Serum metabolites of specific pathogen-free BALB/c mice (negative-ion LC-MS)

This is serum from BALB/c laboratory mice kept under specific pathogen-free conditions, the control group in a study that co-housed lab mice with pet store mice. Small molecules were surveyed by untargeted reverse-phase liquid chromatography with tandem mass spectrometry in negative ion mode. Intensities in untargeted surveys depend on how well each compound ionizes, so ranks across different compounds are only approximate.

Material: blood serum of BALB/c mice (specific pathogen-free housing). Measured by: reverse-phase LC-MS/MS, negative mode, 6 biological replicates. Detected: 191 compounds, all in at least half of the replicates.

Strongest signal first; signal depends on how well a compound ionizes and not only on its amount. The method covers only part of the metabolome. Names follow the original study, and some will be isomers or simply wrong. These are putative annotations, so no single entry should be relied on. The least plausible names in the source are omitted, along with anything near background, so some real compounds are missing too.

- LPE 20:4
- LPC 18:2
- LPE 22:6
- 12-HETE
- Taurocholic acid
- Citric acid
- LPE 18:2
- LPE 16:0
- Phenylalanine
- LPE 18:0
- Lactic acid
- 2-Oxoadipic acid
- Hippuric acid
- Taurochenodeoxycholic acid
- Uric acid
- LPE 18:1
- 12,13-DiHOME
- S1P
- Indole-3-propionic acid
- Tauro-beta-muricholic acid
- Tryptophan
- Leucine
- LPE 20:3
- Isocitric acid
- Leu-Val
- Indolelactic acid
- Asparagine
- Daidzein
- Erythritol
- Pantothenic acid
- Ketoleucine
- PE 18:0_20:4
- 3-Methoxy-4-hydroxyphenylglycol sulfate
- p-Cresol sulfate
- Tetradecanedioic acid
- alpha-Muricholic acid
- Palmitic acid
- Glucose
- LPE 22:5
- Glu-Leu
- Hydrocinnamic acid
- Hexadecanedioic acid
- Xanthosine
- Hydroxyphenyllactic acid
- LPI 18:0
- Uridine
- N-Acetyltryptophan
- Phosphate
- Leu-Leu
- Xanthine
- FA 20:4
- LPC 14:0
- gamma-Muricholic acid
- Taurohyodeoxycholic acid
- 9,10-DiHOME
- N-Acetylphenylalanine
- 3-Hydroxymyristic acid
- Glu-Phe
- Inosine
- 2-Hydroxy-3-methylbutyric acid
- Lauric acid
- PI 16:0_18:1
- Phenyllactic acid
- Glu-Tyr
- Undecanedioic acid
- Suberic acid
- UMP
- Glutamine
- Thymidine
- FA 18:2
- Taurine
- FA 18:1
- Phenylacetylglycine
- Arachidic acid
- LPC 15:0
- 13-HODE
- Thyroxine
- Daidzein 4'-O-glucuronide
- Desaminotyrosine
- Bilirubin
- Glycerophosphocholine
- 2-Hydroxyisocaproic acid
- FA 20:2
- LPC 18:0
- 3-Hydroxydodecanoic acid
- FA 20:3
- PC 16:0_22:6
- Adrenic acid
- Lysine
- Cholic acid
- Orotic acid
- Deoxycholic acid
- 3-Methyl-2-oxobutanoic acid
- Docosahexaenoic acid
- N-Acetyltyrosine
- 3-Hydroxydecanoic acid
- Palmitoylethanolamide
- Tauroursodeoxycholic acid
- FA 22:5
- N-Acetylleucine
- Pyridoxal 5'-phosphate
- Cholesterol sulfate
- Cer 18:0;O3/18:0
- N-Acetylmethionine
- PC 18:0_22:4
- Equol
- Succinic acid
- Pseudouridine
- Indoxyl sulfate
- LPC 16:0
- LPC 18:1
- PC 16:0_20:4
- Allantoin
- 4-Pyridoxic acid
- Indole-3-acetic acid
- Pyroglutamic acid
- PE P-18:0/22:4
- gamma-Linolenic acid
- Ethylmalonic acid
- Xanthurenic acid
- 3-Hydroxybenzoic acid
- N-Acetylglutamic acid
- 4-Hydroxycinnamic acid
- Glutaric acid
- Phenol
- LPA 16:0
- Isovalerylglycine
- Capric acid
- PI 16:0_18:0
- EPA
- Glu-Val
- Kynurenine
- 5-Hydroxyindoleacetic acid
- Phenylpyruvic acid
- Malic acid
- Ornithine
- Hyodeoxycholic acid
- 3,4-Dihydroxyphenylacetic acid
- Vaccenic acid
- PE P-16:0/22:6
- Fructose 6-phosphate
- Hexanoylglycine
- Thymine
- Isobutyrylglycine
- 4-Hydroxyphenylpyruvic acid
- 5'-Methylthioadenosine
- Deoxyuridine
- 2-Oxoglutaric acid
- 3-(3-Hydroxyphenyl)propanoic acid
- 3-Hydroxyanthranilic acid
- Citrulline
- 2-Aminoadipic acid
- LPA 18:1
- Pantoic acid
- Genistein
- Ursodeoxycholic acid
- Taurohyocholic acid
- Biotin
- 1-Methyladenosine
- PC 15:0_18:2
- Indole-3-carboxylic acid
- CAR 16:0
- Fucose
- Alanine
- Phenylacetic acid
- Serine
- 4-Hydroxybenzoic acid
- Cystine
- Tyrosine
- FA 16:1
- 3,7-Dihydroxy-12-oxocholanoic acid
- Dihydrodaidzein
- PE P-18:0/20:4
- Chenodeoxycholic acid
- Cysteine
- LPC P-16:0
- LPA 18:2
- Formic acid
- Taurodeoxycholic acid
- MG 16:0
- Glutathione
- IMP
- Suberylglycine
- CAR 2:0
- Proline
- Deoxyguanosine
- Biliverdin
- Pentadecanoic acid
- Glutamic acid
- Heptadecanoic acid
- LPA 18:0

Lysophospholipids such as LPE 20:4, LPC 18:2 and LPE 22:6 lead the list, together with taurocholic acid; tauro-beta-muricholic acid, a bile acid typical of mice, is also detected. Gut microbial products such as indole-3-propionic acid, hippuric acid and p-cresol sulfate are detected, as are the soy isoflavone daidzein, which comes from the chow, and equol, which gut bacteria make from daidzein. 12-HETE can be released by platelets while blood clots, so its level in serum partly reflects sample handling.